## Central carbon and energy metabolites in wild-type mouse placenta at embryonic day 18.5

Whole placentas were collected from pregnant C57BL/6 mice late in gestation, at embryonic day 18.5. Extracts were measured with a targeted panel covering glycolysis, the tricarboxylic acid cycle, nucleotides and a few cofactors. These wild-type placentas served as controls in a study of chemerin, an adipokine secreted by fat and other tissues whose blood level rises in pregnancy and which has been linked to placental lipid metabolism.

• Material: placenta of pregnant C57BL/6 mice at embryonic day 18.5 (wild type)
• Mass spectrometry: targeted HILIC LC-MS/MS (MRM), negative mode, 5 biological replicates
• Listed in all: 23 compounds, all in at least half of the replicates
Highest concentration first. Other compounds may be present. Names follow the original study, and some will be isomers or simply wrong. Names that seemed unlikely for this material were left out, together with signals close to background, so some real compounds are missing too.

Lactic acid; Malic acid; Glucose 6-phosphate; Fructose 6-phosphate; Fumaric acid; Citric acid; Dihydroxyacetone phosphate; 3-Phosphoglyceric acid; Fructose 1,6-bisphosphate; FMN; Phosphoenolpyruvic acid; Thiamine pyrophosphate; ATP; ADP; GTP; Isocitric acid; 2-Oxoglutaric acid; GMP; cis-Aconitic acid; AMP; GDP; Succinic acid; cAMP.

Lactic acid is by far the most abundant compound in this panel, followed by malic acid and the hexose phosphates glucose 6-phosphate and fructose 6-phosphate. Lactate and the adenine nucleotide balance shift quickly after tissue is removed, so their levels partly reflect the time taken to freeze the tissue. The placenta also contains maternal and fetal blood, which contributes to what is measured.